== Palmitic acid (entries 1 to 274 of 549) ==

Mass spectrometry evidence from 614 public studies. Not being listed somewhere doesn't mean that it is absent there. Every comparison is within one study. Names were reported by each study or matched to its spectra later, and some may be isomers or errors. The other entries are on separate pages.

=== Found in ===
* blood plasma (Homo sapiens) [44 studies]
* blood serum (Homo sapiens) [37 studies]
* blood serum (Mus musculus) [31 studies]
* feces (Mus musculus) [25 studies]
* liver (Mus musculus) [24 studies]
* feces (Homo sapiens) [21 studies]
* heart (Mus musculus) [12 studies]
* blood plasma (Mus musculus) [9 studies]
* cecal contents (Mus musculus) [7 studies]
* blood serum (Rattus norvegicus) [7 studies]
* gastrocnemius muscle (Mus musculus) [5 studies]
* colon contents (Mus musculus) [5 studies]
* liver (Rattus norvegicus) [5 studies]
* cultured cells (Staphylococcus aureus) [5 studies]
* head (Drosophila melanogaster) [4 studies]
* cecal contents (Gallus gallus) [4 studies]
* brain (Mus musculus) [4 studies]
* intestinal contents (Mus musculus) [4 studies]
* kidney (Mus musculus) [4 studies]
* longissimus dorsi muscle (Ovis aries) [4 studies]
* root (Arabidopsis thaliana) [3 studies]
* blood serum (Bos taurus) [3 studies]
* cultured cells (Escherichia coli) [3 studies]
* breast milk (Homo sapiens) [3 studies]
* urine (Homo sapiens) [3 studies]
* colon (Mus musculus) [3 studies]
* cultured cells (Pseudomonas aeruginosa) [3 studies]
* feces (Rattus norvegicus) [3 studies]
* cultured cells (Salmonella enterica) [3 studies]
* blood serum (Sus scrofa) [3 studies]
* rhizosphere soil (microbial community) [3 studies]
* leaf (Arabidopsis thaliana) [2 studies]
* shoot (Arabidopsis thaliana) [2 studies]
* mycelium (Aspergillus fumigatus) [2 studies]
* rumen fluid (Bos taurus) [2 studies]
* cultured cells (Chlamydomonas reinhardtii) [2 studies]
* larva (Danio rerio) [2 studies]
* cultured cells (Emiliania huxleyi) [2 studies]
* blood serum (Gallus gallus) [2 studies]
* HCT116 cells (Homo sapiens) [2 studies]
* saliva (Homo sapiens) [2 studies]
* HEK293T cells (Homo sapiens) [2 studies]
* seminal plasma (Homo sapiens) [2 studies]
* skin (Homo sapiens) [2 studies]
* A549 cells (Homo sapiens) [2 studies]
* tear fluid (Homo sapiens) [2 studies]
* sputum (Homo sapiens) [2 studies]
* intestinal contents (Larimichthys crocea) [2 studies]
* shoot (Lotus japonicus) [2 studies]
* placenta (Mus musculus) [2 studies]
* stomach (Mus musculus) [2 studies]
* tumor-associated macrophages (Mus musculus) [2 studies]
* cerebral cortex (Mus musculus) [2 studies]
* quadriceps muscle (Mus musculus) [2 studies]
* liver (Oncorhynchus mykiss) [2 studies]
* seed (Oryza sativa) [2 studies]
* cultured cells (Pseudomonas putida) [2 studies]
* kidney (Rattus norvegicus) [2 studies]
* cultured cells (Saccharomyces cerevisiae) [2 studies]
* blood plasma (Sus scrofa) [2 studies]
* feces (Sus scrofa) [2 studies]
* mesenteric adipose tissue (Sus scrofa) [2 studies]
* subcutaneous adipose tissue (Sus scrofa) [2 studies]
* pericardial adipose tissue (Sus scrofa) [2 studies]
* retroperitoneal adipose tissue (Sus scrofa) [2 studies]
* milk (Sus scrofa) [2 studies]
* liver (Sus scrofa) [2 studies]
* cultured cells (Acidithiobacillus ferrooxidans) [1 study]
* cultured cells (Acinetobacter baumannii) [1 study]
* salivary gland (Aedes aegypti) [1 study]
* cultured cells (Aeromonas veronii) [1 study]
* leaf (Agave americana) [1 study]
* feces (Ailuropoda melanoleuca) [1 study]
* cultured cells (Alexandrium sp.) [1 study]
* cultured cells (Amphidinium sp.) [1 study]
* subcutaneous adipose tissue (Anser cygnoides) [1 study]
* visceral adipose tissue (Anser cygnoides) [1 study]
* liver (Aquarana catesbeiana) [1 study]
* seedling (Arabidopsis thaliana) [1 study]
* cell suspension culture (Arabidopsis thaliana) [1 study]
* aerial parts (Arabidopsis thaliana) [1 study]
* seed (Arabidopsis thaliana) [1 study]
* root (Arachis hypogaea) [1 study]
* shoot (Arachis hypogaea) [1 study]
* conidia (Aspergillus nidulans) [1 study]
* cultured cells (Auxenochlorella pyrenoidosa) [1 study]
* leaf (Avena sativa) [1 study]
* grain (Avena sativa) [1 study]
* coelomic fluid (Azumapecten farreri) [1 study]
* cultured cells (Bacillus siamensis) [1 study]
* cultured cells (Bacteria) [1 study]
* midgut (Bombyx mori) [1 study]
* whole larva (Bombyx mori) [1 study]
* lung (Bos grunniens) [1 study]
* liver (Bos grunniens) [1 study]
* milk (Bos grunniens) [1 study]
* jejunum (Bos grunniens) [1 study]
* jejunum (Bos grunniens with Escherichia coli) [1 study]
* jejunum (Bos grunniens with Escherichia coli with Pediococcus pentosaceus) [1 study]
* sperm (Bos javanicus) [1 study]
* jejunal contents (Bos taurus) [1 study]
* feces (Bos taurus) [1 study]
* mammary gland (Bos taurus) [1 study]
* blood plasma (Bos taurus) [1 study]
* milk (Bos taurus) [1 study]
* mammary epithelial cells (Bos taurus) [1 study]
* mesophyll cells (Brassica napus) [1 study]
* guard cells (Brassica napus) [1 study]
* milk (Bubalus bubalis) [1 study]
* leaf (Camellia lanceoleosa) [1 study]
* root (Camellia lanceoleosa) [1 study]
* stem (Camellia lanceoleosa) [1 study]
* flower (Camellia lanceoleosa) [1 study]
* seed coat (Camellia lanceoleosa) [1 study]
* seed kernel (Camellia lanceoleosa) [1 study]
* leaf (Camellia sinensis) [1 study]
* milk (Camelus bactrianus) [1 study]
* biofilm (Candida albicans) [1 study]
* biofilm (Candida albicans with Staphylococcus aureus) [1 study]
* cultured cells (Candida glabrata) [1 study]
* cultured cells (Candidozyma auris) [1 study]
* blood plasma (Canis lupus familiaris) [1 study]
* semen (Capra hircus) [1 study]
* skin (Capra hircus) [1 study]
* rumen fluid (Capra hircus) [1 study]
* rectal contents (Capra hircus) [1 study]
* milk (Capra hircus) [1 study]
* blood serum (Capra hircus) [1 study]
* ovary (Capra hircus) [1 study]
* pericarp (Capsicum annuum) [1 study]
* seed (Capsicum annuum) [1 study]
* placenta (Capsicum annuum) [1 study]
* calyx (Capsicum annuum) [1 study]
* fruit stalk (Capsicum annuum) [1 study]
* shoot apical meristem (Carica papaya) [1 study]
* cultured cells (Chaetoceros sp.) [1 study]
* seed (Chenopodium quinoa) [1 study]
* cultured cells (Chlorella sp.) [1 study]
* sperm (Crassostrea gigas) [1 study]
* oocytes (Crassostrea gigas) [1 study]
* whole plant (Cremastra appendiculata) [1 study]
* needle (Cryptomeria fortunei) [1 study]
* leaf (Cucumis sativus) [1 study]
* hypocotyl (Cucurbita moschata) [1 study]
* root (Cucurbita pepo) [1 study]
* intestinal contents (Cyprinus carpio) [1 study]
* hindgut (Cyprinus carpio) [1 study]
* hindgut (Cyprinus carpio with Aeromonas hydrophila) [1 study]
* larva (Danio rerio with Streptococcus pneumoniae) [1 study]
* tuber (Dioscorea polystachya) [1 study]
* cultured cells (Ditylum sp.) [1 study]
* carcass (Drosophila melanogaster) [1 study]
* gut (Drosophila melanogaster) [1 study]
* whole body (Drosophila melanogaster) [1 study]
* muscle (Drosophila melanogaster) [1 study]
* third instar larva (Drosophila melanogaster) [1 study]
* cultured cells (Dunaliella sp.) [1 study]
* cultured cells (Edwardsiella tarda) [1 study]
* whole organism (Eisenia fetida) [1 study]
* brain (Eleutheronema tetradactylum) [1 study]
* intestine (Eleutheronema tetradactylum) [1 study]
* liver (Eleutheronema tetradactylum) [1 study]
* cultured cells (Emiliania huxleyi with Emiliania huxleyi virus) [1 study]
* epidermis (Epinephelus fuscoguttatus x Epinephelus lanceolatus) [1 study]
* milk (Equus asinus) [1 study]
* blood plasma (Equus caballus) [1 study]
* milk (Equus caballus) [1 study]
* feces (Felis catus) [1 study]
* fruit (Fragaria x ananassa) [1 study]
* fruit (Fragaria × ananassa) [1 study]
* lung (Gallus gallus) [1 study]
* lung (Gallus gallus with Avian orthoavulavirus 1) [1 study]
* ileal contents (Gallus gallus) [1 study]
* seminal plasma (Gallus gallus) [1 study]
* cecum (Gallus gallus) [1 study]
* feces (Gallus gallus) [1 study]
* liver (Gallus gallus) [1 study]
* subcutaneous adipose tissue (Gallus gallus domesticus) [1 study]
* fruit flesh (Garcinia mangostana) [1 study]
* hypocotyl (Glycine max with Rhizoctonia solani) [1 study]
* tempeh (Glycine max with Rhizopus sp.) [1 study]
* leaf (Glycine soja) [1 study]
* root (Glycine soja) [1 study]
* peripheral blood mononuclear cells (Homo sapiens) [1 study]
* Ect1/E6E7 cells (Homo sapiens) [1 study]
* HEK293 cells (Homo sapiens) [1 study]
* liver (Homo sapiens) [1 study]
* heart (Homo sapiens) [1 study]
* iPSC-derived cardiomyocytes (Homo sapiens) [1 study]
* HONE-1 cells (Homo sapiens) [1 study]
* HL-60 cells (Homo sapiens) [1 study]
* HCCLM3 cells (Homo sapiens) [1 study]
* myometrium (Homo sapiens) [1 study]
* HAP1 cells (Homo sapiens) [1 study]
* colorectal tumor (Homo sapiens) [1 study]
* vaginal secretion (Homo sapiens) [1 study]
* iPSC-derived neural cells (Homo sapiens) [1 study]
* vagina (Homo sapiens) [1 study]
* Huh7 cells (Homo sapiens) [1 study]
* H1792 cells (Homo sapiens) [1 study]
* skeletal muscle (Homo sapiens) [1 study]
* heart left ventricle (Homo sapiens) [1 study]
* colostrum (Homo sapiens) [1 study]
* U2OS cells (Homo sapiens) [1 study]
* diabetic foot ulcer (Homo sapiens with Staphylococcus aureus) [1 study]
* colon (Homo sapiens) [1 study]
* NCI-H460 cells (Homo sapiens) [1 study]
* HEC-1-B cells (Homo sapiens) [1 study]
* left atrial appendage (Homo sapiens) [1 study]
* cerebrospinal fluid (Homo sapiens) [1 study]
* platelets (Homo sapiens) [1 study]
* N/TERT-1 cells (Homo sapiens) [1 study]
* A549 cells (Homo sapiens with Alphainfluenzavirus influenzae) [1 study]
* 786-O xenograft tumor (Homo sapiens with Mus musculus) [1 study]
* glioma cells (Homo sapiens) [1 study]
* pluripotent stem cells (Homo sapiens) [1 study]
* definitive endoderm (Homo sapiens) [1 study]
* biliary organoids (Homo sapiens) [1 study]
* podocytes (Homo sapiens) [1 study]
* bronchial epithelial lining fluid (Homo sapiens) [1 study]
* nasal lavage fluid (Homo sapiens) [1 study]
* PC-3M cells (Homo sapiens) [1 study]
* blood plasma (Homo sapiens with Plasmodium falciparum) [1 study]
* patient-derived xenograft tumor (Homo sapiens with Mus musculus) [1 study]
* breast tumor (Homo sapiens) [1 study]
* meconium (Homo sapiens) [1 study]
* leukocytes (Homo sapiens) [1 study]
* HepaRG cells (Homo sapiens) [1 study]
* hepatocytes (Homo sapiens) [1 study]
* uterine fluid (Homo sapiens) [1 study]
* semen (Homo sapiens) [1 study]
* MCF-7 cells (Homo sapiens) [1 study]
* MDA-MB-231 cells (Homo sapiens) [1 study]
* HSC-3 cells (Homo sapiens) [1 study]
* ciPTEC-14.4 cells (Homo sapiens) [1 study]
* activated T cells (Homo sapiens) [1 study]
* milk (Homo sapiens) [1 study]
* esophageal squamous cell carcinoma cells (Homo sapiens) [1 study]
* glioblastoma xenograft (Homo sapiens with Mus musculus) [1 study]
* brain organoids (Homo sapiens) [1 study]
* nasal mucus (Homo sapiens) [1 study]
* neuroepithelial stem cells (Homo sapiens) [1 study]
* H9 embryonic stem cells (Homo sapiens) [1 study]
* Jurkat cells (Homo sapiens) [1 study]
* MOLT-16 cells (Homo sapiens) [1 study]
* regulatory T cells (Homo sapiens) [1 study]
* colorectum (Homo sapiens) [1 study]
* follicular fluid (Homo sapiens) [1 study]
* corpus callosum (Homo sapiens) [1 study]
* PANC-1 cells (Homo sapiens) [1 study]
* SW1990 cells (Homo sapiens) [1 study]
* pancreas (Homo sapiens) [1 study]
* Panc 10.05 cells (Homo sapiens) [1 study]
* HepG2 cells (Homo sapiens) [1 study]
* beer residue (Hordeum vulgare with Triticum dicoccon) [1 study]
* leaf (Hordeum vulgare) [1 study]
* grain (Hordeum vulgare) [1 study]
* ISE6 cells (Ixodes scapularis) [1 study]
* ISE6 cells (Ixodes scapularis with Anaplasma phagocytophilum) [1 study]
* ISE6 cells (Ixodes scapularis with Borrelia burgdorferi) [1 study]
* ISE6 cells (Ixodes scapularis with Rickettsia buchneri) [1 study]
* flower (Kalanchoe fedtschenkoi) [1 study]
* shoot tip (Kalanchoe fedtschenkoi) [1 study]
* root tip (Kalanchoe fedtschenkoi) [1 study]
* stem (Kalanchoe fedtschenkoi) [1 study]
* cultured cells (Klebsiella pneumoniae) [1 study]
* leaf (Lolium perenne) [1 study]
* shoot (Lotus burttii) [1 study]
* shoot (Lotus corniculatus) [1 study]
* shoot (Lotus creticus) [1 study]
* shoot (Lotus filicaulis) [1 study]
* shoot (Lotus tenuis) [1 study]
* shoot (Lotus uliginosus) [1 study]
* bud (Lycium barbarum) [1 study]